Serum metabolites of high-fat-diet-fed C57BL/6J mice given oral PBS (LC-MS, negative mode)

Serum was taken from C57BL/6J mice that were fed a high-fat diet and given sterile PBS by mouth for 10 weeks. These mice served as controls in a study of oral dosing with the gut bacterium Ileibacterium valens. The mice were fasted before sacrifice, and the serum was extracted with methanol and profiled by untargeted reverse-phase LC-MS in negative ion mode.

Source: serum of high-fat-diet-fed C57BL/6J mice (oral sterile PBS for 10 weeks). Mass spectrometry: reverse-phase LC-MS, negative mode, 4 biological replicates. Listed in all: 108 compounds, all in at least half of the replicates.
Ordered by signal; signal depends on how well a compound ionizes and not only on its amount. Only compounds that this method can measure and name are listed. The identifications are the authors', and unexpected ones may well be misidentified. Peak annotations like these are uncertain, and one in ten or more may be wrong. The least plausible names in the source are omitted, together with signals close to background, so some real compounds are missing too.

| Rank | Metabolite |
| --- | --- |
| 1 | Palmitic acid |
| 2 | 12-HETE |
| 3 | p-Cresol sulfate |
| 4 | LPC 18:1 |
| 5 | LPE 22:6 |
| 6 | Indoxyl sulfate |
| 7 | LPI 20:4 |
| 8 | 3-Hydroxybutyric acid |
| 9 | Uric acid |
| 10 | Taurocholic acid |
| 11 | Taurine |
| 12 | Dihomo-gamma-linolenic acid |
| 13 | Tauro-alpha-muricholic acid |
| 14 | Phenol sulfate |
| 15 | FA 22:4 |
| 16 | FA 22:5 |
| 17 | LPE 16:0 |
| 18 | Succinic acid |
| 19 | FA 20:1 |
| 20 | LPE 18:0 |
| 21 | Indolelactic acid |
| 22 | Taurochenodeoxycholic acid |
| 23 | Malic acid |
| 24 | PI 18:0_20:4 |
| 25 | 3-Hydroxydecanoic acid |
| 26 | 3,4-Dihydroxybutyric acid |
| 27 | Pantothenic acid |
| 28 | 3-Hydroxydodecanoic acid |
| 29 | Hydroxyphenyllactic acid |
| 30 | S1P d18:1 |
| 31 | Citric acid |
| 32 | Allantoin |
| 33 | Phenylacetylglycine |
| 34 | Isovalerylglycine |
| 35 | Capryloylglycine |
| 36 | Azelaic acid |
| 37 | LPE 20:3 |
| 38 | LPE 22:5 |
| 39 | N-Acetylphenylalanine |
| 40 | Butyrylglycine |
| 41 | Hyodeoxycholic acid |
| 42 | Myristoleic acid |
| 43 | LPI 18:2 |
| 44 | Heptadecanoic acid |
| 45 | PE P-16:0/22:6 |
| 46 | Indole-3-carboxaldehyde |
| 47 | LPE P-16:0 |
| 48 | Cholic acid |
| 49 | 3-Hydroxymyristic acid |
| 50 | Phenyllactic acid |
| 51 | Thymidine |
| 52 | 2-Hydroxyglutaric acid |
| 53 | Suberic acid |
| 54 | N-Lactoyl-phenylalanine |
| 55 | PE P-18:0_22:6 |
| 56 | LPE P-18:1 |
| 57 | 12-HHTrE |
| 58 | Arachidic acid |
| 59 | alpha-Muricholic acid |
| 60 | FA 17:1 |
| 61 | Adipic acid |
| 62 | 2-Oxoglutaric acid |
| 63 | Fumaric acid |
| 64 | PE 16:0_22:6 |
| 65 | N-Acetylmethionine |
| 66 | 13-OxoODE |
| 67 | PE P-16:0_20:4 |
| 68 | Pseudouridine |
| 69 | Pentadecanoic acid |
| 70 | PE P-18:0_20:4 |
| 71 | FA 24:1 |
| 72 | LPI 18:1 |
| 73 | LPE 16:1 |
| 74 | LPI 16:0 |
| 75 | Dodecanedioic acid |
| 76 | N-Acetylalanine |
| 77 | PE 16:0_20:4 |
| 78 | Behenic acid |
| 79 | 9,10,13-TriHOME |
| 80 | N-Acetylglutamic acid |
| 81 | PE 18:0_20:4 |
| 82 | PE 18:1_20:4 |
| 83 | N-Acetyltyrosine |
| 84 | Uridine |
| 85 | Glycerophosphoethanolamine |
| 86 | Deoxyuridine |
| 87 | PE 18:0_18:2 |
| 88 | Heneicosanoic acid |
| 89 | Xanthurenic acid |
| 90 | N-Acetylglutamine |
| 91 | PE 18:1_22:6 |
| 92 | Indoxyl glucuronide |
| 93 | Indoleacetylglycine |
| 94 | PE 18:1_18:2 |
| 95 | Glycocholic acid |
| 96 | Xanthosine |
| 97 | Bilirubin |
| 98 | Ile-Ile |
| 99 | PE 18:0_22:6 |
| 100 | PE P-16:0/18:2 |
| 101 | HexCer 18:1;O2/24:1 |
| 102 | Corticosterone |
| 103 | Cer 18:1;O2/18:0 |
| 104 | N2-Acetyllysine |
| 105 | Phenylacetylglutamine |
| 106 | Nicotinuric acid |
| 107 | 3-(3-Hydroxyphenyl)propionic acid sulfate |
| 108 | 3-Methoxy-4-hydroxyphenylglycol sulfate |

12-HETE ranks near the top, which fits serum: platelets make this 12-lipoxygenase product while blood clots. Gut-microbial co-metabolites such as p-cresol sulfate, indoxyl sulfate and phenol sulfate are prominent. The bile acids are mostly taurine conjugates, including tauro-alpha-muricholic acid, a muricholate characteristic of mice.